## Phe-Gly

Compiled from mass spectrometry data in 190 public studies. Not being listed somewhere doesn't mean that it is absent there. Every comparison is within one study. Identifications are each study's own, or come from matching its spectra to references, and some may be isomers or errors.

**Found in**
  feces (Mus musculus)	19 studies
  feces (Homo sapiens)	14 studies
  liver (Mus musculus)	7 studies
  blood serum (Homo sapiens)	6 studies
  saliva (Homo sapiens)	5 studies
  blood plasma (Homo sapiens)	4 studies
  colon contents (Mus musculus)	4 studies
  cecal contents (Mus musculus)	4 studies
  cecal contents (Gallus gallus)	3 studies
  urine (Homo sapiens)	3 studies
  HEK293 cells (Homo sapiens)	2 studies
  intestinal contents (Larimichthys crocea)	2 studies
  blood serum (Mus musculus)	2 studies
  intestinal contents (Mus musculus)	2 studies
  gastrocnemius muscle (Mus musculus)	2 studies
  quadriceps muscle (Mus musculus)	2 studies
  brain (Mus musculus)	2 studies
  heart (Mus musculus)	2 studies
  esophagus (Rattus norvegicus)	2 studies
  cecal content (Rattus norvegicus)	2 studies
  feces (Rattus norvegicus)	2 studies
  intestinal contents (Acrossocheilus fasciatus)	1 study
  salivary gland (Aedes aegypti)	1 study
  cultured cells (Alexandrium pacificum)	1 study
  leaf (Amaranthus caudatus)	1 study
  abdomen (Apis mellifera)	1 study
  hemolymph (Apis mellifera)	1 study
  root (Arabidopsis thaliana)	1 study
  leaf (Arabidopsis thaliana)	1 study
  leaf (Arabidopsis thaliana with Botrytis cinerea)	1 study
  whole plant (Arabidopsis thaliana)	1 study
  fruiting body (Auricularia heimuer)	1 study
  coelomic fluid (Azumapecten farreri)	1 study
  taproot (Beta vulgaris)	1 study
  midgut (Bombyx mori)	1 study
  rumen fluid (Bos taurus)	1 study
  jejunal contents (Bos taurus)	1 study
  feces (Bos taurus)	1 study
  skeletal muscle (Capra hircus)	1 study
  rumen fluid (Capra hircus)	1 study
  seed (Chenopodium quinoa)	1 study
  CHO cells (Cricetulus griseus)	1 study
  larva (Danio rerio)	1 study
  brain (Eleutheronema tetradactylum)	1 study
  liver (Eleutheronema tetradactylum)	1 study
  cultured cells (Escherichia coli)	1 study
  feces (Felis catus)	1 study
  cecum (Gallus gallus)	1 study
  jejunal contents (Gallus gallus)	1 study
  liver (Gallus gallus)	1 study
  subcutaneous adipose tissue (Gallus gallus domesticus)	1 study
  cultured cells (Helicobacter pylori)	1 study
  myometrium (Homo sapiens)	1 study
  colorectal tumor (Homo sapiens)	1 study
  vagina (Homo sapiens)	1 study
  HCT116 cells (Homo sapiens)	1 study
  bronchoalveolar lavage fluid (Homo sapiens)	1 study
  stomach (Homo sapiens)	1 study
  AGS cells (Homo sapiens)	1 study
  A549 cells (Homo sapiens)	1 study
  A549 cells (Homo sapiens with Alphainfluenzavirus influenzae)	1 study
  podocytes (Homo sapiens)	1 study
  colon (Homo sapiens)	1 study
  A2780/DDP cells (Homo sapiens)	1 study
  bronchial epithelial lining fluid (Homo sapiens)	1 study
  sputum (Homo sapiens)	1 study
  Ramos cells (Homo sapiens)	1 study
  PC-3M cells (Homo sapiens)	1 study
  skin (Homo sapiens)	1 study
  patient-derived xenograft tumor (Homo sapiens with Mus musculus)	1 study
  breast tumor (Homo sapiens)	1 study
  leukocytes (Homo sapiens)	1 study
  MCF-7 cells (Homo sapiens)	1 study
  glioblastoma xenograft (Homo sapiens with Mus musculus)	1 study
  Panc 10.05 cells (Homo sapiens)	1 study
  ISE6 cells (Ixodes scapularis)	1 study
  ISE6 cells (Ixodes scapularis with Anaplasma phagocytophilum)	1 study
  ISE6 cells (Ixodes scapularis with Borrelia burgdorferi)	1 study
  ISE6 cells (Ixodes scapularis with Rickettsia buchneri)	1 study
  hemolymph plasma (Litopenaeus vannamei with Vibrio parahaemolyticus)	1 study
  colon (Macaca fascicularis)	1 study
  intestinal contents (Micropterus salmoides)	1 study
  hematopoietic stem cells (Mus musculus)	1 study
  tumor-associated macrophages (Mus musculus)	1 study
  feces (Mus musculus with Rhizopus microsporus)	1 study
  hepatocellular carcinoma (Mus musculus)	1 study
  colon (Mus musculus)	1 study
  skeletal muscle (Mus musculus)	1 study
  MSIE cells (Mus musculus)	1 study
  feces (Mus musculus with Saccharomyces boulardii)	1 study
  intestine (Mus musculus)	1 study
  lung (Mus musculus)	1 study
  colonic contents (Mus musculus)	1 study
  intestinal contents (Mus musculus with Escherichia coli)	1 study
  stomach (Mus musculus)	1 study
  NIH-3T3 cells (Mus musculus)	1 study
  visceral white adipose tissue (Mus musculus)	1 study
  embryonic stem cells (Mus musculus)	1 study
  prostate (Mus musculus)	1 study
  placenta (Mus musculus)	1 study
  cerebral cortex (Mus musculus)	1 study
  embryonic fibroblasts (Mus musculus)	1 study
  bone marrow-derived macrophages (Mus musculus)	1 study
  striatum (Mus musculus)	1 study
  longissimus dorsi muscle (Oryctolagus cuniculus)	1 study
  seedling shoot (Oryza sativa)	1 study
  rumen fluid (Ovis aries)	1 study
  colonic contents (Ovis aries)	1 study
  feces (Ovis aries)	1 study
  longissimus dorsi muscle (Ovis aries)	1 study
  gill (Penaeus vannamei)	1 study
  flower (Piper sarmentosum)	1 study
  fruit (Piper sarmentosum)	1 study
  stem (Piper sarmentosum)	1 study
  cultured cells (Proteus mirabilis)	1 study
  blood plasma (Rattus norvegicus)	1 study
  blood serum (Rattus norvegicus)	1 study
  cultured cells (Saccharomyces cerevisiae)	1 study
  intestine (Seriola dumerili)	1 study
  intestinal contents (Siniperca chuatsi)	1 study
  cultured cells (Streptomyces clavuligerus)	1 study
  feces (Sus scrofa)	1 study
  colon contents (Sus scrofa)	1 study
  jejunum (Sus scrofa)	1 study
  heart (Sus scrofa)	1 study
  leaf (Vitis vinifera)	1 study
  forest soil (microbial community)	1 study

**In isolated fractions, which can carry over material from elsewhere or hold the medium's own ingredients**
  cultured cells, culture medium (Saccharomyces cerevisiae)	2 studies
  cultured cells, culture medium (Akkermansia muciniphila)	1 study
  cell suspension culture, soluble fraction (Arabidopsis thaliana)	1 study
  cultured cells, culture medium (Bacillus sp. HC-1)	1 study
  cultured cells, culture medium (Enterococcus faecalis)	1 study
  cultured cells, culture medium (Enterococcus faecium)	1 study
  leaf, nanovesicles (Eruca vesicaria subsp. sativa)	1 study
  cultured cells, culture medium (Gordonia sp. HAEJ-1)	1 study
  Ect1/E6E7 cells, culture medium (Homo sapiens)	1 study
  Ect1/E6E7 cells, culture medium (Homo sapiens with Lactobacillus crispatus)	1 study
  End1/E6E7 cells, culture medium (Homo sapiens)	1 study
  End1/E6E7 cells, culture medium (Homo sapiens with Lactobacillus crispatus)	1 study
  VK2/E6E7 cells, culture medium (Homo sapiens)	1 study
  VK2/E6E7 cells, culture medium (Homo sapiens with Lactobacillus crispatus)	1 study
  gastric cancer organoids, culture medium (Homo sapiens)	1 study
  hepatocytes, culture medium (Homo sapiens)	1 study
  cultured cells, culture medium (Lacticaseibacillus rhamnosus)	1 study
  cultured cells, culture medium (Lactobacillus crispatus)	1 study
  cultured cells, culture medium (Leucobacter sp. HA-1 with Bacillus sp. HC-1)	1 study
  cultured cells, culture medium (Leucobacter sp. HA-1 with Gordonia sp. HAEJ-1)	1 study
  cultured cells, culture medium (Limosilactobacillus fermentum)	1 study
  cultured cells, culture medium (Morganella morganii)	1 study
  cultured cells, culture medium (Proteus mirabilis)	1 study
  cultured cells, culture medium (Providencia stuartii)	1 study
  cultured cells, culture medium (Rhizopus microsporus)	1 study
  cultured cells, culture medium (Saccharomyces cerevisiae with Weissella confusa)	1 study
  cultured cells, extracellular vesicles (Shewanella oneidensis)	1 study
  cultured cells, culture medium (Streptomyces sp. HU2014)	1 study
  cultured cells, culture medium (Weissella confusa)	1 study
  synthetic bacterial community culture, culture medium (microbial community)	1 study

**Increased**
  uric acid (6400 µmol/L, 48 h) vs MRS medium alone, in conditioned MRS medium of Lacticaseibacillus rhamnosus M2b cultures: 2.1x (n=6)
  Pkm2 knockout (4-hydroxytamoxifen-induced Cre-ER) vs wild type, in immortalized mouse embryonic fibroblasts (Pkm2 floxed, Cre-ER): 3.8x (n=4)
  ERRα knockout vs wild type, in hearts of 15-week-old male FVB mice: 1.5x (n=8)
  ErbB2 knock-in plus ERRα knockout vs wild type, in hearts of 15-week-old male FVB mice: 1.9x (n=8)
  cultivar Emerald Tassels vs Coral Fountain, in leaves of 2-month-old greenhouse-grown Amaranthus caudatus plants: 6.9x (n=3)
  cigarette smoke vs filtered air, 6 months, in lung of female ApoE-/- mice: 2.6x (n=9)
  Hi-MYC vs wild type, both on control diet, in dorsolateral prostate lobes of 24-week-old FVB mice: 2.5x (n=6)
  Hi-MYC vs wild type, both on high-fat diet, in dorsolateral prostate lobes of 24-week-old FVB mice: 2x (n=6)
  clenbuterol (5 days) vs regular water, both 60 min after i.p. glucose, in quadriceps muscle of adult male C57BL/6NTac mice: 1.9x (n=7)
  120 d storage at 12 °C vs at harvest, in taproots of greenhouse-grown sugarbeet (Beta vulgaris) plants: 1.8x (n=6)
  storage at 12 °C vs 5 °C, both for 120 d, in taproots of greenhouse-grown sugarbeet (Beta vulgaris) plants: 1.5x (n=6)
  ultra-processed diet vs unprocessed diet (2 weeks each, crossover), in urine (spot and 24-h) of adults in an inpatient feeding trial: 1.6x (n=20)

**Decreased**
  influenza A H1N1 (WSN) infection vs mock, in human A549 lung adenocarcinoma cells: 2.4x (n=6)
  6400 µmol/L uric acid (48 h) vs plain MRS medium, in conditioned MRS culture medium of Limosilactobacillus fermentum strain M5e grown anaerobically: 1.5x (n=3)
  infants vs their mothers, 3 months postpartum, in stool of human infants vs stool of postpartum mothers: 12x (n=41)
  high-fat diet vs control diet, in feces of mice: 21x (n=3)
  esca scorched leaves vs healthy vines, in leaves of field-grown Vitis vinifera 'Malvasia Fina' vines: 1.8x (n=6)
  esca scorched vs chlorotic leaves, in leaves of field-grown Vitis vinifera 'Malvasia Fina' vines: 2.1x (n=6)
  smoking cessation after 3 months vs continued cigarette smoke, 6 months, in lung of female ApoE-/- mice: 2.2x (n=9)
  KMT9α siRNA knockdown vs control siRNA (72 h), in human PC-3M prostate cancer cells: 5.6x (n=6)
  acute wound edge day 1 vs unwounded skin, in skin biopsies from the lower leg of older human adults: 2.4x (n=13)
  acute wound edge day 7 vs unwounded skin, in skin biopsies from the lower leg of older human adults: 2.6x (n=13)
  chronic venous ulcer edge vs unwounded skin, in skin biopsies from the lower leg of older human adults: 1.6x (n=9)
  live L. crispatus (24 h) vs untreated, in culture supernatant of human VK2/E6E7 vaginal epithelial cells: 1.8x (n=3)